**PC 32:4**

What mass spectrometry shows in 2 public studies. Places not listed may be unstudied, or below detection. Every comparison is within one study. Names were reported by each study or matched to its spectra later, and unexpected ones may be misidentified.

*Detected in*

• young adult (Caenorhabditis elegans)	1 study
• ovary (Mytilus edulis)	1 study
• testis (Mytilus edulis)	1 study

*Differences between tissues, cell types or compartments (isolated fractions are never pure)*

• Mytilus edulis | ovary vs testis | 3.7× higher (n=43)